**Small polar metabolites in fasting human whole blood, positive-ion HILIC LC-MS**

Heparinised venous blood from healthy adult volunteers, drawn at 9:00 after an overnight fast, was quenched in cold methanol. Its polar metabolites were profiled by hydrophilic-interaction chromatography with Orbitrap mass spectrometry in positive-ion mode. This mode captures nucleotides, acylcarnitines, amino acids and methylated or acetylated amino-acid derivatives.

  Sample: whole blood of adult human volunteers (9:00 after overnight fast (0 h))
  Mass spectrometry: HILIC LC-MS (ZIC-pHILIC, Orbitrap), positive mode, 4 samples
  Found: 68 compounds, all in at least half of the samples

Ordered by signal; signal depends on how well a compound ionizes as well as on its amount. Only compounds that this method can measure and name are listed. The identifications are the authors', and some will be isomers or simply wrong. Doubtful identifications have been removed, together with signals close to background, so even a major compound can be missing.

Rank	Name	Found in
1	Glutathione disulfide	4/4
2	Carnitine	4/4
3	ATP	4/4
4	Ergothioneine	4/4
5	Creatine	4/4
6	CAR 2:0	4/4
7	Betaine	4/4
8	Phenylalanine	4/4
9	Arginine	4/4
10	Hypaphorine	4/4
11	Tryptophan	4/4
12	ADP	4/4
13	Stachydrine	4/4
14	CAR 3:0	4/4
15	Citrulline	4/4
16	Tyrosine	4/4
17	Nicotinamide	4/4
18	Histidine	4/4
19	Glycerophosphocholine	4/4
20	Trimethyllysine	4/4
21	CAR 10:0	4/4
22	NAD+	4/4
23	3-Carboxypropyl trimethylammonium	4/4
24	Caffeine	4/4
25	N-Acetylglucosamine	4/4
26	3-Methylhistidine	4/4
27	CAR 4:0	4/4
28	CAR 5:0	4/4
29	GTP	4/4
30	AMP	4/4
31	Glucosamine	4/4
32	CAR 8:0	4/4
33	Ophthalmic acid	4/4
34	Pantothenic acid	4/4
35	1-Methyladenosine	4/4
36	Methyllysine	4/4
37	S-Methylergothioneine	4/4
38	Hippuric acid	4/4
39	CAR 12:0	4/4
40	Adenine	4/4
41	CDP-choline	4/4
42	NADP+	4/4
43	GDP-glucose	4/4
44	CAR 6:0	4/4
45	Kynurenine	4/4
46	Dimethyllysine	4/4
47	Cytidine	4/4
48	Phosphocreatine	4/4
49	IMP	4/4
50	N-Acetylcarnosine	4/4
51	Dimethylguanosine	4/4
52	CAR 14:0	4/4
53	N-Acetylarginine	4/4
54	S-Adenosylhomocysteine	4/4
55	Hercynine	4/4
56	N6-Acetyllysine	4/4
57	N-Acetylornithine	4/4
58	N-Acetylglutamic acid	4/4
59	N2-Acetyllysine	4/4
60	4-Guanidinobutanoic acid	4/4
61	N-Acetylleucine	4/4
62	CDP-ethanolamine	4/4
63	S-Adenosylmethionine	4/4
64	Carnosine	4/4
65	CTP	4/4
66	1-Methylguanosine	4/4
67	Argininosuccinic acid	4/4
68	4-Aminobenzoic acid	3/4

Glutathione disulfide, ATP and ergothioneine rank high, reflecting red-cell contents. Some glutathione disulfide may arise from oxidation of reduced glutathione during sample handling. Dietary compounds such as caffeine, stachydrine and hypaphorine appear alongside carnitine and a series of short- to long-chain acylcarnitines.